PI 18:0_18:0

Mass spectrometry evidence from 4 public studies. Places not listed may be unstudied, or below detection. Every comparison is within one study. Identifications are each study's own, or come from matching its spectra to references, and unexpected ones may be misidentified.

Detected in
* HCCLM3 cells (Homo sapiens); 1 study
* HepG2 cells (Homo sapiens); 1 study
* breast cancer cell lines (Homo sapiens); 1 study
* blubber (Tursiops truncatus); 1 study